Lipids detected in human DLD-1 colorectal cancer cells by positive-mode reverse-phase LC-MS

DLD-1 colorectal cancer cells were analysed by untargeted reverse-phase lipidomics in positive ion mode, which favours phosphatidylcholines, sphingomyelins and ceramides. The cultures included controls, cells with knockdown of the deubiquitinase USP35, and knockdown cells re-expressing fatty acid synthase (FASN). USP35 stabilises FASN, and the study reports that losing it raises polyunsaturated phospholipids and ferroptosis susceptibility.

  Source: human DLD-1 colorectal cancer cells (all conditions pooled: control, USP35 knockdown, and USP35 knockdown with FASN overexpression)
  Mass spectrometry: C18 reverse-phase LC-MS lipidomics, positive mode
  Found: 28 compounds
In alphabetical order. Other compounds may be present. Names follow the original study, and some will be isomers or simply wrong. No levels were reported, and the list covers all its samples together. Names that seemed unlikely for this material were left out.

  Cer 18:0;O2/18:1
  Cer 18:0;O2/24:0
  Cer 18:1;O2/22:0
  Cer 18:1;O2/23:0
  Cer 18:1;O2/24:1
  LPC 16:0
  LPC O-18:1
  PC 18:1_18:2
  PC O-32:0
  PC O-32:1
  PC O-32:2
  PC O-34:0
  PC O-34:2
  PC O-34:3
  PC O-34:4
  PC O-36:1
  PC O-38:4
  SM 32:0;O2
  SM 32:1;O2
  SM 33:1;O2
  SM 34:0;O2
  SM 34:2;O2
  SM 36:0;O2
  SM 38:0;O2
  SM 38:1;O2
  SM 40:0;O2
  SM 40:2;O2
  SM 42:0;O2

Ether-linked phosphatidylcholines and sphingomyelins make up most of the names, with one diacyl phosphatidylcholine (PC 18:1_18:2) listed. Ceramides with 18:0 or 18:1 sphingoid bases, mostly with very-long acyl chains, are also present. The list combines all three conditions.